2,3-Dihydroxyisovaleric acid

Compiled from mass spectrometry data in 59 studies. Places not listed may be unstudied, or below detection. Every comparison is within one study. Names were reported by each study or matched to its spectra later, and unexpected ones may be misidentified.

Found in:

- blood plasma (Homo sapiens)  13 studies
- blood serum (Mus musculus)  7 studies
- blood serum (Homo sapiens)  5 studies
- urine (Homo sapiens)  3 studies
- feces (Homo sapiens)  3 studies
- liver (Mus musculus)  3 studies
- cecal contents (Mus musculus)  2 studies
- gastrocnemius muscle (Mus musculus)  2 studies
- blood plasma (Mus musculus)  2 studies
- leaf (Amaranthus caudatus)  1 study
- seed (Amaranthus caudatus)  1 study
- leaf (Amaranthus cruentus)  1 study
- seed (Amaranthus cruentus)  1 study
- leaf (Amaranthus hypochondriacus)  1 study
- head (Drosophila melanogaster)  1 study
- cultured cells (Escherichia coli)  1 study
- feces (Felis catus)  1 study
- colostrum (Homo sapiens)  1 study
- bronchial epithelial lining fluid (Homo sapiens)  1 study
- sputum (Homo sapiens)  1 study
- skin (Homo sapiens)  1 study
- patient-derived xenograft tumor (Homo sapiens with Mus musculus)  1 study
- breast tumor (Homo sapiens)  1 study
- meconium (Homo sapiens)  1 study
- glioblastoma xenograft (Homo sapiens with Mus musculus)  1 study
- cultured cells (Komagataella phaffii)  1 study
- seed (Medicago truncatula)  1 study
- skeletal muscle (Mus musculus)  1 study
- placenta (Mus musculus)  1 study
- fetal serum (Mus musculus)  1 study
- striatum (Mus musculus)  1 study
- heart (Mus musculus)  1 study
- brain (Mus musculus)  1 study
- feces (Mus musculus)  1 study
- grain (Oryza sativa)  1 study
- cultured cells (Prochlorococcus marinus)  1 study
- cecal content (Rattus norvegicus)  1 study
- blood serum (Rattus norvegicus)  1 study
- cultured cells (Saccharomyces cerevisiae)  1 study
- cultured cells (Salmonella enterica)  1 study
- cultured cells (Streptococcus pneumoniae)  1 study
- blood serum (Sus scrofa)  1 study
- leaf (Vitis vinifera)  1 study
- supragingival dental plaque (microbial community with Homo sapiens)  1 study

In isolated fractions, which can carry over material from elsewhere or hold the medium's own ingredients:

- cultured cells, outer membrane vesicles (Escherichia coli)  1 study
- industrial wastewater, cell-free filtrate (microbial community)  1 study
- biological soil crust, soil water (microbial community)  1 study

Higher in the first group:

- transplant recipients at acute GvHD onset vs healthy sibling donors, in EDTA blood plasma of adults: 1.6× (n=12)
- Charles River (hyperparasitemia-susceptible) vs Jackson (resistant) vendor mice, in blood serum of 7-week-old female C57BL/6 mice: 1.8× (n=6)
- calorie restriction (fasted overnight) vs ad libitum feeding (not fasted), in blood serum of 87-week-old female C57BL/6J mice: 1.5× (n=8)
- tylosin-selected macrolide-resistant strain vs sensitive parent strain, in Streptococcus suis ATCC 700794 cells grown in Todd-Hewitt broth to exponential phase: 1.7× (n=6)
- redeye mutant vs iso31 control, in heads of mixed-sex adult Drosophila melanogaster on the iso31 background: 3.2× (n=5)
- cultivar Emerald Tassels vs Coral Fountain, in leaves of 2-month-old greenhouse-grown Amaranthus caudatus plants: 7.2× (n=3)
- esca scorched leaves vs healthy vines, in leaves of field-grown Vitis vinifera 'Malvasia Fina' vines: 2.7× (n=6)
- esca scorched vs chlorotic leaves, in leaves of field-grown Vitis vinifera 'Malvasia Fina' vines: 3.2× (n=6)

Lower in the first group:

- transplant recipients at acute GVHD onset vs healthy sibling donors, in human EDTA blood plasma from adults in HLA-identical sibling stem cell transplant pairs: 1.7× (n=26)
- antibiotic treatment vs untreated, in feces of female C57BL/6J mice: 3.6× (n=8)
- cultivar Hopi Red Dye vs Golden Giant, in leaves of 2-month-old greenhouse-grown Amaranthus cruentus plants: 3.2× (n=3)
- high-fat high-sucrose diet vs low-fat low-sucrose diet, in liver of C57BL/6 mice: 1.8× (n=8)

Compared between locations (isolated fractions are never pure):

- aeration tank vs raw water, in 0.2 µm filtrate of industrial saponification wastewater from a wastewater treatment plant: 9.6× lower (n=4)
- final sedimentation tank vs raw water, in 0.2 µm filtrate of industrial saponification wastewater from a wastewater treatment plant: 9.3× lower (n=4)